PC 18:2_22:5

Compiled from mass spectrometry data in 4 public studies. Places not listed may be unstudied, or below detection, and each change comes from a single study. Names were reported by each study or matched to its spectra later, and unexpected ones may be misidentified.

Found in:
- blood plasma (Homo sapiens) — 1 study
- liver (Mus musculus) — 1 study
- heart (Mus musculus) — 1 study

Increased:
- dietary ε-polylysine 600 mg/kg vs no ε-polylysine — blood plasma of male C57BL/6J mice — 1.5-fold (n=10)